TG 22:5_32:2

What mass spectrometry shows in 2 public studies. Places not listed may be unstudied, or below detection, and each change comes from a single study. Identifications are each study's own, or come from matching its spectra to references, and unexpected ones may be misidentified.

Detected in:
EO771 cells (Mus musculus)  1 study
blubber (Tursiops truncatus)  1 study

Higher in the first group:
palmitoleic acid (5 µM, 2 days) vs DMSO [mouse EO771 breast cancer cells]: 64× (n=3)